**Positive-mode LC-MS metabolites of Toona sinensis rhizosphere soil in mildly rocky-desertified karst**

Chinese toon (Toona sinensis) plantations growing in karst western Hunan at sites graded as mild rocky desertification provided the rhizosphere soil for this survey. Soil from three trees per plot was pooled, sieved and extracted with methanol, then analysed by untargeted reverse-phase LC-MS in positive ion mode. The compounds present reflect root exudates, microbial activity and soil organic matter together.

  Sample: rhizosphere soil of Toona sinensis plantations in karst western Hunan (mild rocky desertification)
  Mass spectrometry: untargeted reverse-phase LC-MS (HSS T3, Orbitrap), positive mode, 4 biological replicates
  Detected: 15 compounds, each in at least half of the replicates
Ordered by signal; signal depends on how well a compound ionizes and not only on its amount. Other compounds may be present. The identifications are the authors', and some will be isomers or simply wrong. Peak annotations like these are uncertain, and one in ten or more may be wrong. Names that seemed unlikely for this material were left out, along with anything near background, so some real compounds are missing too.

1. Valine
2. Asparagine
3. Oleic acid
4. Phenylalanine
5. Ferulic acid
6. Proline
7. Adenine
8. Trehalose
9. Nicotinamide
10. Guanine
11. trans-Cinnamic acid
12. Hypoxanthine
13. Adenosine
14. 5'-Methylthioadenosine
15. Arginine

Free amino acids, led by valine with asparagine, phenylalanine and proline, are prominent, together with nucleobases and nucleosides (adenine, guanine, hypoxanthine, adenosine) and phenylpropanoid acids such as ferulic and trans-cinnamic acid. Trehalose, a common microbial and fungal storage sugar, is also detected.